== Root exudate small molecules of a Fusarium wilt–resistant banana after one year of continuous cropping (positive ion mode) ==

Banana Fusarium wilt is caused by the soil fungus Fusarium oxysporum f. sp. cubense. Planting banana in the same field year after year, known as continuous cropping, is thought to reshape the rhizosphere. Root secretions from field-grown plants of a resistant variety were collected in the first cropping year and profiled by widely targeted LC-MS/MS in positive ion mode.

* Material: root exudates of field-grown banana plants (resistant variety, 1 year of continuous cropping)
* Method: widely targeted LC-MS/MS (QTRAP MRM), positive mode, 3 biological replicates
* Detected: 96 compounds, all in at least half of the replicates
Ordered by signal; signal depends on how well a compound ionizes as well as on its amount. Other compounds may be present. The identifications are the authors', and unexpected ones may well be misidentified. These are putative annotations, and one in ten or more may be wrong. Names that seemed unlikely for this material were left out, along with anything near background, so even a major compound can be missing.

* Phenylalanine
* Leucine (tentative)
* Pyroglutamic acid
* Spermine
* Valine (tentative)
* Pro-Lys
* Pipecolic acid
* Tyrosine (tentative)
* Guanine
* Histidine
* trans-4-Hydroxyproline (tentative)
* Proline (tentative)
* Adenosine (tentative)
* Betaine
* Nicotinic acid
* Glutamic acid
* LPE 16:0
* Pantothenic acid
* Nicotinamide
* Guanosine
* Threonine
* Deoxyguanosine
* Lysine
* Val-Leu
* Glutamine
* Asp-Lys
* Benzoic acid
* Tyramine
* Arginine
* Citrulline
* Thymidine
* 2-Aminoadipic acid
* Val-Val
* Serine
* 5'-Methylthioadenosine
* LPE 18:2
* Cytidine
* Quercetin
* Glycine
* Putrescine
* Ornithine
* 2'-Deoxyinosine
* Deoxycytidine
* Pro-Leu
* Phe-Thr
* Hypoxanthine
* Pro-Asp
* Val-Phe
* MG 16:0 (tentative)
* 4-Hydroxycinnamic acid
* LPC 16:0
* Tyr-Leu
* Ser-Ile
* LPE 18:3
* Levodopa
* Pyridoxal
* Thymine
* Phosphocholine
* Trigonelline
* Ser-Lys
* Phe-Ser
* Phe-Ile
* LPC 18:2
* Indole-3-acetic acid
* Epicatechin
* Riboflavin
* Cyclo(Leu-Pro) (tentative)
* Anigorufone
* Tyr-His
* Inosine
* Pyridoxine
* Aspartic acid
* LPC 18:3
* Asp-Phe
* Ala-Phe
* Cytosine
* Biotin
* Methionine
* Tyr-Gly
* Cyclo(Pro-Val)
* Pro-Phe
* Musanolone F
* Cyclo(Phe-Pro)
* Tryptamine
* N-Acetylputrescine
* Pro-Asn
* Hydroxyanigorufone
* Isoanigorufone
* 2-(4-Hydroxyphenyl)naphthalic anhydride
* Serotonin (tentative)
* Agmatine
* Rutin (tentative)
* 2-Methoxy-9-(4'-hydroxyphenyl)-1H-phenalen-1-one
* 2-Methoxyphenalen-1-one
* Asp-Glu
* 2-Methoxy-9-(3'-methoxy-4'-hydroxyphenyl)-1H-phenalen-1-one

Free amino acids lead the list, with phenylalanine and leucine at the top, followed by polyamines such as spermine and by many dipeptides. Several phenylphenalenones were detected, including anigorufone, isoanigorufone, hydroxyanigorufone and methoxyphenalenones; these are phytoalexins typical of Musa. The samples were collected in the field, so some compounds, such as the cyclic dipeptides, may come from rhizosphere microbes rather than from the plant.